# Negative-ion lipid levels in M. smegmatis wild type, patA deletion and patA overexpression strains

PatA is a membrane-associated acyltransferase that adds an acyl chain to phosphatidylinositol mannosides (PIMs), key glycolipids of the mycobacterial cell envelope. Wild-type M. smegmatis mc2 155, a patA deletion mutant and a strain carrying patA on a plasmid for overexpression were grown to mid-log phase in 7H9 medium with kanamycin. Lipid extracts were compared by C30 reverse-phase LC-MS/MS in negative ion mode.

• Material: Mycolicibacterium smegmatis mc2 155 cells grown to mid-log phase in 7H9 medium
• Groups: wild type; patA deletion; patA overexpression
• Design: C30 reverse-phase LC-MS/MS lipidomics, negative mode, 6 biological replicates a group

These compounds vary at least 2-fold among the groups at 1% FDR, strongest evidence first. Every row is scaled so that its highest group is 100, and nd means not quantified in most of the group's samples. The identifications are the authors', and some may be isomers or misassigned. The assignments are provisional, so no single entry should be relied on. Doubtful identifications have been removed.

• PG 35:0: wild type = 100, patA deletion = 26, patA overexpression = 64
• LPE 19:0: wild type = 100, patA deletion = 27, patA overexpression = 95
• LPG 16:0: wild type = 100, patA deletion = 33, patA overexpression = 98
• CL 70:2: wild type = 62, patA deletion = 26, patA overexpression = 100
• LPE 18:1: wild type = 34, patA deletion = 100, patA overexpression = 38
• PG 35:1: wild type = 100, patA deletion = 39, patA overexpression = 79

Phosphatidylglycerols PG 35:0 and PG 35:1, LPE 19:0 and LPG 16:0 are lowest in the patA deletion. They recover in the overexpression strain, LPE 19:0 and LPG 16:0 to near wild-type levels and the two phosphatidylglycerols only partly. LPE 18:1 behaves the other way and peaks in the deletion mutant. CL 70:2 is highest with patA overexpressed.